Small molecules in untreated bloodstream-form Trypanosoma brucei cells, hot-ethanol extract

Bloodstream-form Trypanosoma brucei strain 427 was grown in HMI-9 medium with 10% fetal calf serum and quenched by rapid chilling. The pelleted cells were extracted in hot ethanol and analysed by hydrophilic-interaction LC-MS in positive ion mode only. These untreated cells are the baseline for a time course with a low dose of the polyamine-synthesis inhibitor eflornithine.

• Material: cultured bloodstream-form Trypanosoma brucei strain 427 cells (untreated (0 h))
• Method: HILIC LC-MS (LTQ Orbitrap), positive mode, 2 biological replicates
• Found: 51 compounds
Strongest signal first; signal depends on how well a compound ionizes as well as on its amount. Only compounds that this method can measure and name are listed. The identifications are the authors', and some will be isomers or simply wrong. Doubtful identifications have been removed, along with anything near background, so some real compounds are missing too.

• Leucine
• Isoleucine
• Hypoxanthine
• Valine
• Glutamine
• Phenylalanine
• Tyrosine
• Alanine
• Methionine
• Proline
• Glycerophosphocholine
• Arginine
• Lysine
• Choline
• Threonine
• Tryptophan
• Glutamic acid
• Histidine
• PC 18:1_18:1
• Cysteine-mercaptoethanol disulfide
• Nicotinamide
• Serine
• Thiamine
• Xanthine
• Asparagine
• Glycerol 3-phosphate
• Glycerophosphoethanolamine
• Glycine
• Carnitine
• 5'-Methylthioadenosine
• Guanine
• Phosphocholine
• PE 16:0_20:4
• AMP
• Thymidine
• PE 18:0_22:6
• Glycerol
• CAR 2:0
• Putrescine
• Uracil
• Riboflavin
• Ornithine
• Glutathione
• 3-Methyl-2-oxobutanoic acid
• Cystine
• N-Acetylputrescine
• Adenosine
• Cysteine
• N-Acetylornithine
• UMP
• S-Adenosylmethionine

Branched-chain and aromatic amino acids and hypoxanthine dominate the top of the list. These are major ingredients of the culture medium, so some of the signal may come from medium carried over with the cells. Because only positive ions were recorded, compounds that ionise mainly as anions are sparse.